## HODE

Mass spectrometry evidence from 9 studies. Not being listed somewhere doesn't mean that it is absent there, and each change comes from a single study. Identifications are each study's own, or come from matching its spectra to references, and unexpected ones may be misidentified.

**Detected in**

  feces (Mus musculus); 3 studies
  blood serum (Mus musculus); 2 studies
  feces (Homo sapiens); 1 study
  intestinal contents (Micropterus salmoides); 1 study
  blood serum (Rattus norvegicus); 1 study
  cecal contents (Rattus norvegicus); 1 study
  colon contents (Sus scrofa); 1 study